## Extracellular metabolites around young and old Coscinodiscus radiatus diatom cells in control medium or in filtrates of two marine bacteria

Young (under 20 days) and old (over 30 days) cells of the diatom Coscinodiscus radiatus were incubated for 3 days in f/2 medium with silicate and added amino acids, or in cell-free filtrates of Marinobacter sp. CS1 or Mameliella sp. CS4 cultures grown in that medium. The medium was then concentrated by solid-phase extraction, so it includes compounds released by the cells and those carried in their extracellular vesicles. Old starved cells release vesicles that the study proposes export harmful metabolites.

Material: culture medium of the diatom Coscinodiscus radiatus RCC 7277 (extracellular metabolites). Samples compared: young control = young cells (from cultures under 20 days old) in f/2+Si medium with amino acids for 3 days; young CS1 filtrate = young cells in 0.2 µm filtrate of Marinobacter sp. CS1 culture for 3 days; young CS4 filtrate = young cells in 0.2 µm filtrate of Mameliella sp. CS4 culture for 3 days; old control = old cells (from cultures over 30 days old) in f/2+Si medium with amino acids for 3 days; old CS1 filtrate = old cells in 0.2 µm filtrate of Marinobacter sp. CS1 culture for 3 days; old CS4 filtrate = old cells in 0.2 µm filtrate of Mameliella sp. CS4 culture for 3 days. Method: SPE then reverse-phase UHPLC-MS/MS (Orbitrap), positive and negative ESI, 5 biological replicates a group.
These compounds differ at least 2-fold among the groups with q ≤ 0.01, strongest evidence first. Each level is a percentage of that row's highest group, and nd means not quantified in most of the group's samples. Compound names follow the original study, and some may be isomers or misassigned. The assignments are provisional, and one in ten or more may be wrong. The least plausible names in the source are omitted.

compound,young control,young CS1 filtrate,young CS4 filtrate,old control,old CS1 filtrate,old CS4 filtrate
Glutamic acid,4,2,2,100,2,<1
Methionine,9,4,8,84,39,100
Betaine,35,11,15,100,42,35
Adenine,7,100,20,21,16,8
CAR 4:0,9,15,15,100,32,81
Carnitine,29,13,23,100,37,33
Phenylalanine,68,21,100,29,11,25

Methionine in the medium is much higher around old cells than around young cells under all three conditions. Glutamic acid was one of the amino acids added to the medium, so its level mainly reflects how much of the supplement remains, and it stays high only around old control cells. The filtrate conditions also contain whatever the bacteria released or consumed, not only diatom products.